cis-Urocanic acid

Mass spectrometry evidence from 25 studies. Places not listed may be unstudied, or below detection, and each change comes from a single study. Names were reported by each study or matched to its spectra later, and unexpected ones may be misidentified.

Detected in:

- urine (Homo sapiens)	4 studies
- feces (Homo sapiens)	3 studies
- blood serum (Mus musculus)	3 studies
- blood serum (Homo sapiens)	2 studies
- blood plasma (Homo sapiens)	2 studies
- cecal contents (Mus musculus)	2 studies
- gastrocnemius muscle (Mus musculus)	2 studies
- feces (Felis catus)	1 study
- colostrum (Homo sapiens)	1 study
- nasal lavage fluid (Homo sapiens)	1 study
- breast milk (Homo sapiens)	1 study
- skin (Homo sapiens)	1 study
- patient-derived xenograft tumor (Homo sapiens with Mus musculus)	1 study
- meconium (Homo sapiens)	1 study
- blood plasma (Mus musculus)	1 study
- epididymal white adipose tissue (Mus musculus)	1 study
- skeletal muscle (Mus musculus)	1 study
- fetal serum (Mus musculus)	1 study
- supragingival dental plaque (microbial community with Homo sapiens)	1 study

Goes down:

- acute wound edge day 1 vs unwounded skin [skin biopsies from the lower leg of older human adults]: 2.2× (n=13)
- acute wound edge day 7 vs unwounded skin [skin biopsies from the lower leg of older human adults]: 3.1× (n=13)
- chronic venous ulcer edge vs unwounded skin [skin biopsies from the lower leg of older human adults]: 30× (n=9)